== TG 60:3 ==

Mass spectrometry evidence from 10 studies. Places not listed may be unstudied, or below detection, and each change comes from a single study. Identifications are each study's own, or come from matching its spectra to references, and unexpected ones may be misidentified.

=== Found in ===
- whole body (Anopheles coluzzii with Plasmodium falciparum) | 1 study
- seed (Chenopodium album) | 1 study
- seed (Chenopodium formosanum) | 1 study
- seed (Chenopodium quinoa) | 1 study
- kidney marrow (Danio rerio) | 1 study
- breast milk (Homo sapiens) | 1 study
- blood serum (Homo sapiens) | 1 study
- blood plasma (Homo sapiens) | 1 study
- esophageal squamous cell carcinoma cells (Homo sapiens) | 1 study
- monocyte-derived macrophages (Homo sapiens with Mycobacterium tuberculosis) | 1 study
- leaf (Solanum lycopersicum) | 1 study
- fruit pericarp (Solanum lycopersicum) | 1 study
- ocean water column (microbial community) | 1 study